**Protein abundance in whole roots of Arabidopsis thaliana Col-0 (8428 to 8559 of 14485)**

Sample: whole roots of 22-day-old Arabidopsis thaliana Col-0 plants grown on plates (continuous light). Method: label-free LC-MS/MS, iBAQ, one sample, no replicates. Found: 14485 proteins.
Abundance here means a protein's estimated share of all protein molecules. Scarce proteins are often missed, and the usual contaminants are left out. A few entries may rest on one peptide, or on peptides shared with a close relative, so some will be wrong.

{"rank": 8428, "gene": "TBL36", "protein_id": "Q940H3", "description": "Protein trichome birefringence-like 36", "amount (ppm)": 3.4}
{"rank": 8429, "gene": "At5g62865", "protein_id": "AT5G62865", "description": "(thale cress) hypothetical protein", "amount (ppm)": 3.4}
{"rank": 8430, "gene": "PSRP5", "protein_id": "Q9LER7", "description": "Large ribosomal subunit protein cL37", "amount (ppm)": 3.4}
{"rank": 8431, "gene": "At4g22850", "protein_id": "AT4G22850", "description": "SNARE associated Golgi protein family", "amount (ppm)": 3.4}
{"rank": 8432, "gene": "TBL2", "protein_id": "Q8VYR3", "description": "Protein trichome birefringence-like 2", "amount (ppm)": 3.4}
{"rank": 8433, "gene": "OFUT39", "protein_id": "Q0WUZ5", "description": "O-fucosyltransferase 39", "amount (ppm)": 3.4}
{"rank": 8434, "gene": "At2g38680", "protein_id": "AT2G38680", "description": "5'-nucleotidase", "amount (ppm)": 3.4}
{"rank": 8435, "gene": "AMC3", "protein_id": "Q9FMG1", "description": "Metacaspase-3", "amount (ppm)": 3.4}
{"rank": 8436, "gene": "PDF1B", "protein_id": "Q9FUZ2", "description": "Peptide deformylase 1B, chloroplastic/mitochondrial", "amount (ppm)": 3.4}
{"rank": 8437, "gene": "ATL48", "protein_id": "Q7X843", "description": "RING-H2 finger protein ATL48", "amount (ppm)": 3.4}
{"rank": 8438, "gene": "At5g58005", "protein_id": "AT5G58005", "description": "Cytochrome c oxidase, subunit Vib family protein", "amount (ppm)": 3.4}
{"rank": 8439, "gene": "MAP65-7", "protein_id": "Q8L836", "description": "65-kDa microtubule-associated protein 7", "amount (ppm)": 3.4}
{"rank": 8440, "gene": "AIL6", "protein_id": "Q52QU2", "description": "AP2-like ethylene-responsive transcription factor AIL6", "amount (ppm)": 3.4}
{"rank": 8441, "gene": "At5g58510", "protein_id": "AT5G58510", "description": "Rab3 GTPase-activating protein catalytic subunit", "amount (ppm)": 3.4}
{"rank": 8442, "gene": "CLS", "protein_id": "Q93YW7", "description": "Cardiolipin synthase (CMP-forming)", "amount (ppm)": 3.4}
{"rank": 8443, "gene": "At1g73740", "protein_id": "AT1G73740", "description": "Glycosyltransferase", "amount (ppm)": 3.4}
{"rank": 8444, "gene": "PMI1", "protein_id": "Q9C8E6", "description": "Protein PLASTID MOVEMENT IMPAIRED 1", "amount (ppm)": 3.4}
{"rank": 8445, "gene": "PP2C64", "protein_id": "Q5PNS9", "description": "Probable protein phosphatase 2C 64", "amount (ppm)": 3.4}
{"rank": 8446, "gene": "FLP2", "protein_id": "Q9LXB5", "description": "Flowering-promoting factor 1-like protein 2", "amount (ppm)": 3.4}
{"rank": 8447, "gene": "JAL46", "protein_id": "Q9LTA8", "description": "Jacalin-related lectin 46", "amount (ppm)": 3.4}
{"rank": 8448, "gene": "LPXD2", "protein_id": "F4JIP6", "description": "Probable UDP-3-O-acylglucosamine N-acyltransferase 2, mitochondrial", "amount (ppm)": 3.4}
{"rank": 8449, "gene": "PSK3", "protein_id": "Q9M2Y0", "description": "Phytosulfokines 3", "amount (ppm)": 3.4}
{"rank": 8450, "gene": "ABI1", "protein_id": "P49597", "description": "Protein phosphatase 2C 56", "amount (ppm)": 3.4}
{"rank": 8451, "gene": "At5g65240", "protein_id": "C0LGX1", "description": "Probable LRR receptor-like serine/threonine-protein kinase At5g65240", "amount (ppm)": 3.4}
{"rank": 8452, "gene": "At2g25100", "protein_id": "Q9SEZ6", "description": "Ribonuclease H2 subunit A", "amount (ppm)": 3.4}
{"rank": 8453, "gene": "PME8", "protein_id": "O23038", "description": "Probable pectinesterase 8", "amount (ppm)": 3.4}
{"rank": 8454, "gene": "PBL27", "protein_id": "Q1PDV6", "description": "Serine/threonine-protein kinase PBL27", "amount (ppm)": 3.4}
{"rank": 8455, "gene": "SNL5", "protein_id": "Q9XIE1", "description": "Paired amphipathic helix protein Sin3-like 5", "amount (ppm)": 3.4}
{"rank": 8456, "gene": "At4g02010", "protein_id": "AT4G02010", "description": "AT4g02010/T10M13_2", "amount (ppm)": 3.4}
{"rank": 8457, "gene": "ADF8", "protein_id": "Q570Y6", "description": "Actin-depolymerizing factor 8", "amount (ppm)": 3.4}
{"rank": 8458, "gene": "At4g28990", "protein_id": "AT4G28990", "description": "(thale cress) hypothetical protein", "amount (ppm)": 3.4}
{"rank": 8459, "gene": "PARP2", "protein_id": "Q11207", "description": "Poly [ADP-ribose] polymerase 2", "amount (ppm)": 3.4}
{"rank": 8460, "gene": "CHR4", "protein_id": "F4KBP5", "description": "Protein CHROMATIN REMODELING 4", "amount (ppm)": 3.4}
{"rank": 8461, "gene": "At5g38220", "protein_id": "AT5G38220", "description": "Serine aminopeptidase S33 domain-containing protein", "amount (ppm)": 3.4}
{"rank": 8462, "gene": "At1g19990", "protein_id": "AT1G19990", "description": "Nucleolin", "amount (ppm)": 3.4}
{"rank": 8463, "gene": "ARF7", "protein_id": "P93022", "description": "Auxin response factor 7", "amount (ppm)": 3.4}
{"rank": 8464, "gene": "At5g26740", "protein_id": "AT5G26740", "description": "Organic solute transporter ostalpha protein (DUF300)", "amount (ppm)": 3.4}
{"rank": 8465, "gene": "At5g37070", "protein_id": "AT5G37070", "description": "(thale cress) hypothetical protein", "amount (ppm)": 3.4}
{"rank": 8466, "gene": "At1g56080", "protein_id": "AT1G56080", "description": "(thale cress) hypothetical protein", "amount (ppm)": 3.4}
{"rank": 8467, "gene": "At3g21500", "protein_id": "AT3G21500", "description": "1-deoxy-D-xylulose-5-phosphate synthase", "amount (ppm)": 3.4}
{"rank": 8468, "gene": "SQE6", "protein_id": "O65402", "description": "Squalene epoxidase 6", "amount (ppm)": 3.4}
{"rank": 8469, "gene": "RGS1", "protein_id": "Q8H1F2", "description": "Regulator of G-protein signaling 1", "amount (ppm)": 3.4}
{"rank": 8470, "gene": "PIP5K8", "protein_id": "Q8RY89", "description": "Phosphatidylinositol 4-phosphate 5-kinase 8", "amount (ppm)": 3.4}
{"rank": 8471, "gene": "MORF6", "protein_id": "O82169", "description": "Multiple organellar RNA editing factor 6, mitochondrial", "amount (ppm)": 3.4}
{"rank": 8472, "gene": "At4g20300", "protein_id": "AT4G20300", "description": "Serine/Threonine-kinase, putative (DUF1639)", "amount (ppm)": 3.4}
{"rank": 8473, "gene": "At5g02940", "protein_id": "Q8VZM7", "description": "Putative ion channel POLLUX-like 1", "amount (ppm)": 3.3}
{"rank": 8474, "gene": "DI19-2", "protein_id": "Q8GWK1", "description": "Protein DEHYDRATION-INDUCED 19 homolog 2", "amount (ppm)": 3.3}
{"rank": 8475, "gene": "At4g03180", "protein_id": "AT4G03180", "description": "At4g03180", "amount (ppm)": 3.3}
{"rank": 8476, "gene": "At4g32560", "protein_id": "AT4G32560", "description": "Paramyosin-like protein", "amount (ppm)": 3.3}
{"rank": 8477, "gene": "KOR2", "protein_id": "O04478", "description": "Endoglucanase 7", "amount (ppm)": 3.3}
{"rank": 8478, "gene": "DPBF3", "protein_id": "Q9LES3", "description": "ABSCISIC ACID-INSENSITIVE 5-like protein 2", "amount (ppm)": 3.3}
{"rank": 8479, "gene": "DUF7", "protein_id": "Q8H0V4", "description": "DUF724 domain-containing protein 7", "amount (ppm)": 3.3}
{"rank": 8480, "gene": "CID6", "protein_id": "Q6NQH9", "description": "Polyadenylate-binding protein-interacting protein 6", "amount (ppm)": 3.3}
{"rank": 8481, "gene": "SKI3", "protein_id": "F4I3Z5", "description": "Tetratricopeptide repeat protein SKI3", "amount (ppm)": 3.3}
{"rank": 8482, "gene": "IP5P3", "protein_id": "Q8H0Z6", "description": "Type IV inositol polyphosphate 5-phosphatase 3", "amount (ppm)": 3.3}
{"rank": 8483, "gene": "ALA4", "protein_id": "Q9LNQ4", "description": "Probable phospholipid-transporting ATPase 4", "amount (ppm)": 3.3}
{"rank": 8484, "gene": "At4g37440", "protein_id": "AT4G37440", "description": "Uncharacterized protein At4g37440", "amount (ppm)": 3.3}
{"rank": 8485, "gene": "At3g14910", "protein_id": "AT3G14910", "description": "At3g14910", "amount (ppm)": 3.3}
{"rank": 8486, "gene": "At1g27385", "protein_id": "AT1G27385", "description": "Uncharacterized protein At1g27385", "amount (ppm)": 3.3}
{"rank": 8487, "gene": "At1g60670", "protein_id": "AT1G60670", "description": "Uncharacterized protein", "amount (ppm)": 3.3}
{"rank": 8488, "gene": "CBSDUF7", "protein_id": "Q8RY60", "description": "DUF21 domain-containing protein At1g47330", "amount (ppm)": 3.3}
{"rank": 8489, "gene": "At1g24160", "protein_id": "AT1G24160", "description": "Uncharacterized protein", "amount (ppm)": 3.3}
{"rank": 8490, "gene": "HMG2", "protein_id": "P43256", "description": "3-hydroxy-3-methylglutaryl-coenzyme A reductase 2", "amount (ppm)": 3.3}
{"rank": 8491, "gene": "CML16", "protein_id": "Q9LI84", "description": "Probable calcium-binding protein CML16", "amount (ppm)": 3.3}
{"rank": 8492, "gene": "HEXO2", "protein_id": "Q9SYK0", "description": "Beta-hexosaminidase 2", "amount (ppm)": 3.3}
{"rank": 8493, "gene": "At1g02150", "protein_id": "Q8LPS6", "description": "Pentatricopeptide repeat-containing protein At1g02150", "amount (ppm)": 3.3}
{"rank": 8494, "gene": "At4g08230", "protein_id": "AT4G08230", "description": "Glycine-rich protein", "amount (ppm)": 3.3}
{"rank": 8495, "gene": "APR2", "protein_id": "P92981", "description": "5'-adenylylsulfate reductase 2, chloroplastic", "amount (ppm)": 3.3}
{"rank": 8496, "gene": "IMPA9", "protein_id": "F4KF65", "description": "Importin subunit alpha-9", "amount (ppm)": 3.3}
{"rank": 8497, "gene": "At1g16800", "protein_id": "AT1G16800", "description": "P-loop containing nucleoside triphosphate hydrolases superfamily protein", "amount (ppm)": 3.3}
{"rank": 8498, "gene": "At1g62730", "protein_id": "AT1G62730", "description": "At1g62730", "amount (ppm)": 3.3}
{"rank": 8499, "gene": "At4g02820", "protein_id": "Q9SY07", "description": "Pentatricopeptide repeat-containing protein At4g02820, mitochondrial", "amount (ppm)": 3.3}
{"rank": 8500, "gene": "WDL6", "protein_id": "Q0WSZ8", "description": "Protein WVD2-like 6", "amount (ppm)": 3.3}
{"rank": 8501, "gene": "At3g25430", "protein_id": "Q8W4C3", "description": "Poly(A)-specific ribonuclease PARN-like", "amount (ppm)": 3.3}
{"rank": 8502, "gene": "CML26", "protein_id": "Q9C9U8", "description": "Probable calcium-binding protein CML26", "amount (ppm)": 3.3}
{"rank": 8503, "gene": "XBAT35", "protein_id": "Q4FE47", "description": "Putative E3 ubiquitin-protein ligase XBAT35", "amount (ppm)": 3.3}
{"rank": 8504, "gene": "UPL4", "protein_id": "Q9LYZ7", "description": "E3 ubiquitin-protein ligase UPL4", "amount (ppm)": 3.3}
{"rank": 8505, "gene": "CAMTA4", "protein_id": "Q9FYG2", "description": "Calmodulin-binding transcription activator 4", "amount (ppm)": 3.3}
{"rank": 8506, "gene": "At3g06270", "protein_id": "Q7XJ53", "description": "Probable protein phosphatase 2C 35", "amount (ppm)": 3.3}
{"rank": 8507, "gene": "MED23", "protein_id": "F4I4P3", "description": "Mediator of RNA polymerase II transcription subunit 23", "amount (ppm)": 3.3}
{"rank": 8508, "gene": "STN7", "protein_id": "Q9S713", "description": "Serine/threonine-protein kinase STN7, chloroplastic", "amount (ppm)": 3.3}
{"rank": 8509, "gene": "BASS5", "protein_id": "F4JPW1", "description": "Probable sodium/metabolite cotransporter BASS5, chloroplastic", "amount (ppm)": 3.3}
{"rank": 8510, "gene": "At1g71850", "protein_id": "AT1G71850", "description": "F14O23.23 protein", "amount (ppm)": 3.3}
{"rank": 8511, "gene": "IQD15", "protein_id": "Q9SG11", "description": "Protein IQ-DOMAIN 15", "amount (ppm)": 3.3}
{"rank": 8512, "gene": "At1g23890", "protein_id": "AT1G23890", "description": "NHL domain-containing protein", "amount (ppm)": 3.3}
{"rank": 8513, "gene": "At3g29760", "protein_id": "AT3G29760", "description": "Mitochondrial import inner membrane translocase subunit TIM50", "amount (ppm)": 3.3}
{"rank": 8514, "gene": "CDC48B", "protein_id": "Q9ZPR1", "description": "Cell division control protein 48 homolog B", "amount (ppm)": 3.3}
{"rank": 8515, "gene": "At1g22980", "protein_id": "AT1G22980", "description": "Expressed protein", "amount (ppm)": 3.3}
{"rank": 8516, "gene": "RBCX2", "protein_id": "Q8L9X2", "description": "Chaperonin-like RbcX protein 2, chloroplastic", "amount (ppm)": 3.3}
{"rank": 8517, "gene": "At1g35660", "protein_id": "AT1G35660", "description": "Erythroid differentiation factor-like protein", "amount (ppm)": 3.3}
{"rank": 8518, "gene": "FBX14", "protein_id": "Q8RWQ8", "description": "F-box protein FBX14", "amount (ppm)": 3.3}
{"rank": 8519, "gene": "At4g38225", "protein_id": "AT4G38225", "description": "Glycerol kinase", "amount (ppm)": 3.3}
{"rank": 8520, "gene": "NPF7.3", "protein_id": "Q9LQL2", "description": "Protein NRT1/ PTR FAMILY 7.3", "amount (ppm)": 3.3}
{"rank": 8521, "gene": "AT5G43140", "protein_id": "AT5G43140", "description": "", "amount (ppm)": 3.3}
{"rank": 8522, "gene": "KEA3", "protein_id": "Q9M0Z3", "description": "K(+) efflux antiporter 3, chloroplastic", "amount (ppm)": 3.3}
{"rank": 8523, "gene": "CPL4", "protein_id": "Q00IB6", "description": "RNA polymerase II C-terminal domain phosphatase-like 4", "amount (ppm)": 3.3}
{"rank": 8524, "gene": "LA2", "protein_id": "Q0V7U7", "description": "La protein 2", "amount (ppm)": 3.3}
{"rank": 8525, "gene": "At5g47330", "protein_id": "AT5G47330", "description": "Uncharacterized protein", "amount (ppm)": 3.3}
{"rank": 8526, "gene": "ATEXO70E1", "protein_id": "AT3G29400", "description": "", "amount (ppm)": 3.3}
{"rank": 8527, "gene": "SQE3", "protein_id": "Q8VYH2", "description": "Squalene epoxidase 3", "amount (ppm)": 3.3}
{"rank": 8528, "gene": "MUCI70", "protein_id": "Q9FZ97", "description": "Probable hexosyltransferase MUCI70", "amount (ppm)": 3.3}
{"rank": 8529, "gene": "At5g01230", "protein_id": "AT5G01230", "description": "Putative tRNA (cytidine(32)/guanosine(34)-2'-O)-methyltransferase", "amount (ppm)": 3.3}
{"rank": 8530, "gene": "At1g62870", "protein_id": "AT1G62870", "description": "F16P17.2 protein", "amount (ppm)": 3.3}
{"rank": 8531, "gene": "At2g30270", "protein_id": "Q8GWL2", "description": "Protein LURP-one-related 7", "amount (ppm)": 3.3}
{"rank": 8532, "gene": "HHP3", "protein_id": "Q9ZUH8", "description": "Heptahelical transmembrane protein 3", "amount (ppm)": 3.3}
{"rank": 8533, "gene": "rpoC2", "protein_id": "P56764", "description": "DNA-directed RNA polymerase subunit beta''", "amount (ppm)": 3.3}
{"rank": 8534, "gene": "PAT23", "protein_id": "Q3EC11", "description": "Probable protein S-acyltransferase 23", "amount (ppm)": 3.3}
{"rank": 8535, "gene": "WIP1", "protein_id": "Q8GXA4", "description": "WPP domain-interacting protein 1", "amount (ppm)": 3.3}
{"rank": 8536, "gene": "AT14A", "protein_id": "AT3G28300", "description": "", "amount (ppm)": 3.3}
{"rank": 8537, "gene": "At2g17540", "protein_id": "AT2G17540", "description": "At2g17540", "amount (ppm)": 3.3}
{"rank": 8538, "gene": "At4g01090", "protein_id": "AT4G01090", "description": "AT4G01090 protein", "amount (ppm)": 3.3}
{"rank": 8539, "gene": "TBL32", "protein_id": "Q9SRL3", "description": "Protein trichome birefringence-like 32", "amount (ppm)": 3.3}
{"rank": 8540, "gene": "ALB3L3", "protein_id": "Q0WUC5", "description": "ALBINO3-like protein 3, mitochondrial", "amount (ppm)": 3.3}
{"rank": 8541, "gene": "At2g43880", "protein_id": "AT2G43880", "description": "Pectin lyase-like superfamily protein", "amount (ppm)": 3.3}
{"rank": 8542, "gene": "LSH9", "protein_id": "Q9SN52", "description": "Protein LIGHT-DEPENDENT SHORT HYPOCOTYLS 9", "amount (ppm)": 3.3}
{"rank": 8543, "gene": "NIFU2", "protein_id": "Q93W20", "description": "NifU-like protein 2, chloroplastic", "amount (ppm)": 3.3}
{"rank": 8544, "gene": "At2g29580", "protein_id": "Q9ZW36", "description": "Zinc finger CCCH domain-containing protein 25", "amount (ppm)": 3.3}
{"rank": 8545, "gene": "At4g12070", "protein_id": "AT4G12070", "description": "Uncharacterized protein At4g12070/F16J13_140", "amount (ppm)": 3.3}
{"rank": 8546, "gene": "At3g20680", "protein_id": "AT3G20680", "description": "(thale cress) hypothetical protein", "amount (ppm)": 3.3}
{"rank": 8547, "gene": "At4g20325", "protein_id": "AT4G20325", "description": "Ribonuclease H2 subunit B", "amount (ppm)": 3.3}
{"rank": 8548, "gene": "At2g37510", "protein_id": "AT2G37510", "description": "RNA-binding (RRM/RBD/RNP motifs) family protein", "amount (ppm)": 3.3}
{"rank": 8549, "gene": "POLA3", "protein_id": "AT5G41880", "description": "", "amount (ppm)": 3.2}
{"rank": 8550, "gene": "ABCB6", "protein_id": "Q8LPT1", "description": "ABC transporter B family member 6", "amount (ppm)": 3.2}
{"rank": 8551, "gene": "At5g10900", "protein_id": "Q9LEV0", "description": "Serine/threonine-protein phosphatase 7 inactive homolog", "amount (ppm)": 3.2}
{"rank": 8552, "gene": "At4g27290", "protein_id": "O81832", "description": "G-type lectin S-receptor-like serine/threonine-protein kinase At4g27290", "amount (ppm)": 3.2}
{"rank": 8553, "gene": "NAT2", "protein_id": "Q94C70", "description": "Nucleobase-ascorbate transporter 2", "amount (ppm)": 3.2}
{"rank": 8554, "gene": "At3g21100", "protein_id": "AT3G21100", "description": "RNA-binding (RRM/RBD/RNP motifs) family protein", "amount (ppm)": 3.2}
{"rank": 8555, "gene": "OBE1", "protein_id": "Q9S736", "description": "Protein OBERON 1", "amount (ppm)": 3.2}
{"rank": 8556, "gene": "At1g69210", "protein_id": "AT1G69210", "description": "(thale cress) hypothetical protein", "amount (ppm)": 3.2}
{"rank": 8557, "gene": "AT3G11950", "protein_id": "AT3G11950", "description": "", "amount (ppm)": 3.2}
{"rank": 8558, "gene": "At2g40630", "protein_id": "AT2G40630", "description": "Uncharacterized conserved protein (UCP030365)", "amount (ppm)": 3.2}
{"rank": 8559, "gene": "NPF8.4", "protein_id": "Q84WG0", "description": "Protein NRT1/ PTR FAMILY 8.4", "amount (ppm)": 3.2}